== Klebsiella pneumoniae isolate AJ218: metabolite changes after transfer to human serum versus RPMI 1640 ==

This experiment models how a sepsis pathogen adapts on entering the bloodstream. Cells of Klebsiella pneumoniae isolate AJ218, a K54 urinary strain, were grown overnight in LB and then incubated for 2 h in either pooled human serum from many donors or RPMI 1640 tissue-culture medium. After quenching and washing, polar metabolites were measured by HILIC LC-MS in negative ion mode.

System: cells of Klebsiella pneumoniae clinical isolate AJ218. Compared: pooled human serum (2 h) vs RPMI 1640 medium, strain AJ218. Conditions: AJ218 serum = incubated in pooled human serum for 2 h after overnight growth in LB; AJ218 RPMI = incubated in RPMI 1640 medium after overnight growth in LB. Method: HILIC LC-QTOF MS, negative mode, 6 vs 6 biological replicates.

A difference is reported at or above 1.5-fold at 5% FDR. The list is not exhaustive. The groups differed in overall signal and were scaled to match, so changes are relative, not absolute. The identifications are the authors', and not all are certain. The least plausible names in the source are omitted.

Of 100 compounds compared, 8 were higher and 22 lower in “AJ218 serum” than in “AJ218 RPMI”.

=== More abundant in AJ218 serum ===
- Cystine  3.9x, 6/6 agree, q=0.0004
- Cysteine  3.5x, 6/6 agree, q=0.0005
- Deoxyguanosine  2.1x, 6/6 agree, q=0.01
- 5'-Methylthioadenosine  2.1x, 6/6 agree, q=0.0001
- Asparagine  2.1x, 6/6 agree, q=0.01
- Homoserine  2x, 6/6 agree, q=0.0001
- Stearic acid  1.6x, 6/6 agree, q=0.0001
- Betaine  1.5x, 6/6 agree, q=6e-05

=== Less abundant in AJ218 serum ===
- meso-2,6-Diaminopimelic acid  19x, 6/6 agree, q=7e-05
- Thiamine pyrophosphate  8.7x, 5/5 agree, q=0.0001
- cis-Aconitic acid  8.3x, 5/5 agree, q=0.0005
- N-Acetylglucosamine  6.6x, 6/6 agree, q=0.0004
- dGMP  4.1x, 6/6 agree, q=0.001
- Phosphoenolpyruvic acid  3.5x, 6/6 agree, q=7e-05
- Citrulline  3.5x, 6/6 agree, q=0.0006
- NADH  3.3x, 6/6 agree, q=0.0009
- Orotic acid  3.2x, 6/6 agree, q=0.02
- Aspartic acid  2.5x, 6/6 agree, q=0.0004
- Ornithine  2.5x, 6/6 agree, q=0.0001
- Isoleucine  2.4x, 6/6 agree, q=0.0002
- Cytidine  2.4x, 6/6 agree, q=0.005
- dAMP  2x, 6/6 agree, q=0.04
- Citric acid  1.9x, 6/6 agree, q=0.02
- Adenosine  1.9x, 6/6 agree, q=0.006
- beta-Alanine  1.8x, 6/6 agree, q=0.003
- AMP  1.7x, 6/6 agree, q=0.006
- Malic acid  1.7x, 5/6 agree, q=0.03
- 3-Phosphoglyceric acid  1.7x, 6/6 agree, q=0.02
- Ribose 5-phosphate  1.7x, 6/6 agree, q=0.02
- Fumaric acid  1.6x, 5/6 agree, q=0.02

The peptidoglycan precursor meso-diaminopimelate falls steeply in serum, and the cofactor thiamine pyrophosphate also drops. Several TCA-cycle and glycolytic intermediates decline, including cis-aconitate, citrate, malate and phosphoenolpyruvate. Cystine and cysteine rise.